Extracellular metabolites released by Prochlorococcus marinus MIT9301 (HLII) at 10 µmol photons/m²/s

The high-light-adapted Prochlorococcus strain MIT9301, from the globally dominant HLII ecotype, was grown axenically in nutrient-replete seawater medium. Spent medium was separated from the cells by filtration, acidified, and concentrated on a solid-phase extraction resin. Targeted metabolites were then quantified by triple quadrupole LC-MS in negative ion mode.

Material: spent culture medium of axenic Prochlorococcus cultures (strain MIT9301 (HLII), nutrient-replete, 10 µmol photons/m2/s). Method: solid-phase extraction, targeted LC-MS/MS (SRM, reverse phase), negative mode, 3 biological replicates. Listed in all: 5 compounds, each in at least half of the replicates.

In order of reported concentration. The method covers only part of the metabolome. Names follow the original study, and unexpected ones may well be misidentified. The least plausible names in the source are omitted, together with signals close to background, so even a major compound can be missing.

rank	name	seen_in
1	Thymidine	3/3
2	3-Methyl-2-oxobutanoic acid	2/3
3	Ketoleucine	3/3
4	4-Hydroxybenzoic acid	3/3
5	Pantothenic acid	3/3

Besides thymidine, the top of the list holds two branched-chain 2-oxo acids: 3-methyl-2-oxobutanoic acid, the precursor of valine, and ketoleucine, the precursor of leucine. Only compounds that the resin retains are captured well, so the profile covers part of what the cells release.